== Lipidome of Scd1-knockout mouse C2C12 cells differentiated toward brown adipocytes, with versus without oleic acid ==

Stearoyl-CoA desaturase 1 (SCD1) inserts a cis double bond into saturated fatty acyl-CoAs such as palmitoyl- and stearoyl-CoA, producing the monounsaturated palmitoleate and oleate used to build membrane phospholipids and storage lipids. C2C12 cells are mouse myoblasts that can be pushed toward a brown adipocyte-like fate with an adipogenic induction cocktail. Here, Scd1-knockout C2C12 cells were differentiated for 96 h either with 10 µM oleic acid, to test whether supplying the enzyme's main product restores their lipid profile, or without it. Lipids were extracted from cell pellets and profiled by untargeted reverse-phase LC-MS/MS.

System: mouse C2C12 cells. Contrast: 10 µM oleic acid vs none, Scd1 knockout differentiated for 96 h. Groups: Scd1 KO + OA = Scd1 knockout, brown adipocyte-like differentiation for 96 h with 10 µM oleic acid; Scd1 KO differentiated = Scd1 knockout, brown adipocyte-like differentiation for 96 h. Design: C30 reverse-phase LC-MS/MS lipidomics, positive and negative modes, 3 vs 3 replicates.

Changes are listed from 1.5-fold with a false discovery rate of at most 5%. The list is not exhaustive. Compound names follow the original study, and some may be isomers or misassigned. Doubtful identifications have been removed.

Of 203 compounds tested, none was higher and 1 lower in “Scd1 KO + OA” than in “Scd1 KO differentiated”.

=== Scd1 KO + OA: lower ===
{"Molecule": "DG 32:1", "Factor": "3.3-fold"}

With oleate added to the knockout cells, one of the 203 lipids tested, the diacylglycerol DG 32:1, came out 3.3-fold lower. The lipid is annotated only at the sum-composition level, so which acyl chains carry its one double bond is not resolved.